Serum metabolites of ApoE-knockout mice on a high-choline diet (positive-ion targeted LC-MS)

Male ApoE-deficient mice were fed a choline-rich diet to drive atherosclerosis and received oral saline for four months as the control arm. Dietary choline is converted by gut bacteria to trimethylamine and then by the liver to TMAO, which promotes plaque formation. Serum was profiled with a targeted panel in positive ion mode.

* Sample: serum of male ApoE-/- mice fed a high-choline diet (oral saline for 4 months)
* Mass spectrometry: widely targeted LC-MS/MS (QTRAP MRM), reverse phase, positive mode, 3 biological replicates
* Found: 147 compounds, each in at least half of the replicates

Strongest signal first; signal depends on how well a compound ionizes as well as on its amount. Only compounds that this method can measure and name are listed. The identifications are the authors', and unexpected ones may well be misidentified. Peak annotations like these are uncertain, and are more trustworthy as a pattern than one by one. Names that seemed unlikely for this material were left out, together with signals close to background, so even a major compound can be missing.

CAR 2:0; LPC 16:1; LPC 22:6; Choline; Proline; LPC 20:4; Valine; Lysine; LPC 20:3; Guanidoacetic acid; Urea; Creatine; Betaine; LPC 22:5; LPC 16:0; LPC O-18:0; CAR 4:0; LPC 18:3; Leucine; GABA; LPC 14:0; LPC 18:2; Methionine; Nicotinamide.
LPC 15:0; LPC 18:0; CAR 3:0; CAR 16:0; LPC 17:0; 2-Aminoadipic acid; Urocanic acid; LPC 18:1; CAR 18:1; LPC 22:4; N1-Methyl-4-pyridone-3-carboxamide; Glycerophosphocholine; Gly-Gln; gamma-Glu-Phe; CAR 5:0; Stachydrine; CAR 18:0; LPC O-18:1; CAR 14:0; Pro-Hyp; Carnitine; Pseudouridine; N-Acetylasparagine; CAR 14:1.
CAR 18:2; Adenosine; CAR 16:1; CAR 5:0;OH; Ornithine; CAR 6:0; LPC 20:2; Phenylacetylglycine; N1-Methyl-2-pyridone-5-carboxamide; LPC 20:5; Lithocholic acid; Ala-Pro; Alanine; Uracil; Histamine; CAR 4:0;OH; N6,N6,N6-Trimethyllysine; Thr-Arg; 4-Guanidinobutanoic acid; Guanine; 5'-Methylthioadenosine; Met-Glu; Ser-Val; Serine.
7-Methylguanine; N-Acetylphenylalanine; N-Acetylhistidine; Phosphocholine; Lys-Ser; Thymine; CAR 14:2; Gly-Glu; N-Acetylaspartic acid; Imidazolepropionic acid; Nicotinic acid; CAR 8:0; CAR 10:0; Ile-Ser; Dimethylarginine or Pro-Ser; CAR 18:0;OH; Riboflavin; Cytidine; Pyridoxal; Anserine; CAR 10:1; Thr-Asp; Ala-His; Ser-Pro.
Ala-Val; CAR 16:0;OH; Ile-Asn; Ala-Phe; Pro-Asp; Cystine; Gly-His; Pro-Asn; 1-Methyladenine; Tyr-Ser; Lys-Ala; N-Acetylmethionine; Cystathionine; Spermidine; Phe-Val; Biotin; Sphingosylphosphocholine; Pro-Met; Leu-Val; Arg-Gly; N-Acetylputrescine; Phe-Ala; Lys-Pro; N2,N2-Dimethylguanosine.
2-Methylbutyrylglycine; Indole-3-acetic acid; Lys-Val; Phe-Pro; Homoarginine; N-Acetyltyrosine; Ala-Arg; gamma-Glu-Cys; Pro-Glu; Ile-Asp; Arg-Ser; Glu-Arg; Lys-Leu; Glu-His; Leu-Asp; His-Leu; His-Pro; Oleoyl ethanolamide; Pro-Ile; Ile-Met; Tyr-Asn; Val-Arg; 1-Methyladenosine; Phe-Asp.
Lys-Ile: detected in 2 of 3; Tyr-Leu; Linoleoyl ethanolamide.

Acetylcarnitine and a series of lysophosphatidylcholines rank highest, alongside amino acids. Choline and betaine, its oxidation product, are among the more prominent signals, which fits animals on a choline-enriched diet.